Eflornithine for 24 hours versus untreated bloodstream-form Trypanosoma brucei: small molecules

Eflornithine (DFMO) is a suicide inhibitor of ornithine decarboxylase, the enzyme that turns ornithine into putrescine at the start of polyamine synthesis. Trypanosomes depend on polyamines for growth and for making their main thiol, trypanothione. Cultured bloodstream-form Trypanosoma brucei strain 427 was exposed to 500 µM eflornithine for 24 hours and compared with untreated cells by LC-MS.

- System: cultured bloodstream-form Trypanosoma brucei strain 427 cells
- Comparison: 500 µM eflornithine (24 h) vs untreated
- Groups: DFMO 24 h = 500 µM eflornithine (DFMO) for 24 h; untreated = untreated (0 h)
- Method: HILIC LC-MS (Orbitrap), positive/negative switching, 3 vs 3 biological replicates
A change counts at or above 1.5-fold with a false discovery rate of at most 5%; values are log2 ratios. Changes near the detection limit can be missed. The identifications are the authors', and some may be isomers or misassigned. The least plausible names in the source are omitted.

Of 89 compounds compared, 3 were higher and 3 lower in “DFMO 24 h” than in “untreated”.

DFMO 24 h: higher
metabolite	log2 fold change
Ornithine	+2.4
N-Acetylornithine	+2.3
Sedoheptulose 7-phosphate	+2.3

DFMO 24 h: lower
metabolite	log2 fold change
Putrescine	-6.7
N-Acetylputrescine	-2.8
PE 18:0_18:2	-1.6

Putrescine, the product of the blocked enzyme, falls steeply, and N-acetylputrescine falls with it. Meanwhile the substrate ornithine and its acetylated form accumulate, which is the expected pattern of ornithine decarboxylase inhibition. Sedoheptulose 7-phosphate, a pentose phosphate pathway intermediate, also rises.